N2-Succinylornithine

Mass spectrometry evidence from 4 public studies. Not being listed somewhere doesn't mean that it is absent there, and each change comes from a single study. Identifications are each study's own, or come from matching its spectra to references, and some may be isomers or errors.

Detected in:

cultured cells (Escherichia coli): 1 study
cultured cells (Pseudomonas aeruginosa): 1 study
cultured cells (Pseudomonas protegens): 1 study
cultured cells (Pseudomonas umsongensis): 1 study

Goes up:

algU mutant vs wild type, both under 400 mM NaCl hyperosmotic stress [Pseudomonas protegens cells grown in NB medium with 400 mM NaCl to early log phase]: 2.8-fold (n=6)

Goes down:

pvdA deletion vs wild type, both grown with 2.0 mg/L cadmium [cells of Pseudomonas umsongensis strain CR14]: 1.9-fold (n=6)